## Phenolic compounds in destoned fruits of sweet cherry (Prunus avium) cv. Morellona compared with cv. Crognola, 2018 harvest

Two phenolic-rich Tuscan sweet cherry varieties, Morellona and Crognola, were compared. Both grow in the same germplasm orchard, and their destoned fruits were harvested about 60 days after flowering in 2018. Freeze-dried flesh and skin was extracted in aqueous methanol and analysed by reverse-phase liquid chromatography–tandem mass spectrometry. The compounds were preselected by the authors as differing among varieties; flavanol oligomers are proanthocyanidins built from catechin and epicatechin units.

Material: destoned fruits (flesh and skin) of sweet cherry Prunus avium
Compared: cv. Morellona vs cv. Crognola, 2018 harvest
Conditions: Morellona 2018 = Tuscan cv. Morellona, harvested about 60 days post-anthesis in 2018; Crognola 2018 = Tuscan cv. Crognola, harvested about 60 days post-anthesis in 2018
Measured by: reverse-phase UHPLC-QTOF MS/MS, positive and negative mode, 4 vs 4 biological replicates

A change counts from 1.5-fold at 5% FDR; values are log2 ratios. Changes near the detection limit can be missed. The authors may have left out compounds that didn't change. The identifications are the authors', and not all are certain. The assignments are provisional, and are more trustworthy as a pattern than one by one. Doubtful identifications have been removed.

Of 15 compounds compared, 8 were higher and none lower in “Morellona 2018” than in “Crognola 2018”.

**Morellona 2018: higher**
Flavanol hexoside	+1.0, 4/4 agree
B-type flavanol tetramer	+0.8, 4/4 agree
Dihydroxyflavanone hexoside	+0.8, 4/4 agree
A-type flavanol tetramer	+0.7, 4/4 agree
A-type flavanol dimer	+0.7, 4/4 agree
B-type flavanol trimer	+0.7, 4/4 agree
B-type flavanol dimer	+0.7, 4/4 agree
Epiafzelechin-epicatechin	+0.7, 4/4 agree

In 2018, Morellona fruits had moderately more of the A- and B-type flavanol dimers and tetramers, the B-type flavanol trimer, the flavanol hexoside and (epi)afzelechin-(epi)catechin than Crognola. The dihydroxyflavanone hexoside was also higher in Morellona, although in other seasons it ranked the other way, so differences between these two varieties depend on the year.